**Metabolites detected in frontal lobe of SAMP8 mice (positive ion mode)**

SAMP8 mice age prematurely and develop memory deficits, which makes them a model for Alzheimer's disease. Their frontal lobe was profiled by untargeted reversed-phase LC-MS/MS in positive ion mode, with samples pooled across all experimental groups, including acupuncture-treated mice.

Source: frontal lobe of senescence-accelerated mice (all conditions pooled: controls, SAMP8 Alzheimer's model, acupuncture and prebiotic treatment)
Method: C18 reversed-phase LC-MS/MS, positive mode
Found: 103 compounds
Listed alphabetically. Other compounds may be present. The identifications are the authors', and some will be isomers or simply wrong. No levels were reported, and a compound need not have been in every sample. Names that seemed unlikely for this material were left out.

3-Methylhistamine
4-Guanidinobutanoic acid
5'-Methylthioadenosine
5-Hydroxyindoleacetic acid
Adenosine
Ala-Glu
Ala-Tyr
AMP
Arginine
Argininosuccinic acid
Asp-Leu
Asp-Phe
CAR 12:0
CAR 16:0
CAR 16:1
CAR 18:1
CAR 2:0
Carnitine
Carnosine
Cer 18:0;O2/18:1
Choline
Citrulline
Corticosterone
Creatine
Creatinine
Cytidine
gamma-Glu-Glu
Glutamic acid
Glutamine
Glutathione
Glutathione disulfide
Gly-Leu
Gly-Phe
Gly-Pro
Glycerophosphocholine
GMP
Guanine
Histidine
Isocitric acid
LPC 14:0
LPC 18:0
LPC 18:2
LPC 20:3
LPC 20:4
LPE 16:0
LPE 18:1
LPE 22:4
LPE 22:5
LPE 22:6
LPE P-16:0
LPE P-18:0
LPE P-18:1
Lysine
Methionine sulfoxide
MG 16:0
MG 18:1
N-Acetylaspartic acid
N-Acetylglutamic acid
N-Acetylneuraminic acid
N6,N6,N6-Trimethyllysine
Nicotinamide
Oleamide
Oleoyl ethanolamide
Pantothenic acid
PC 14:0_16:0
PC 16:0_16:1
PC 16:0_18:1
PC 16:0_18:2
PC 16:0_20:3
PC 16:0_20:4
PC 16:0_22:6
PC 18:0_18:2
PC 18:0_20:4
PC 18:0_22:5
PC 18:0_22:6
PC 18:1_20:4
PC 18:1_22:6
PC O-16:0/20:4
PC P-16:0/16:0
PC P-16:0/22:6
PE 16:0_20:4
PE 18:1_22:6
PE P-16:0_20:4
PE P-18:0/22:6
PE P-18:0_20:4
PE P-18:1/22:6
Phosphoethanolamine
Pipecolic acid
Proline
Pyroglutamic acid
Riboflavin
SM 18:1;O2/18:0
SM 18:1;O2/18:1
SM 34:1;O2
Spermine
Sphinganine
Sphingosine
Stearoyl ethanolamide
Taurine
Threonine
Uracil
Uric acid
Xanthosine

Lipids dominate, including many phosphatidylcholines and ethanolamine plasmalogens carrying docosahexaenoic or arachidonic acid, a composition typical of neural membranes. Other brain-associated compounds include N-acetylaspartic acid, carnosine, spermine, and both reduced and oxidized glutathione.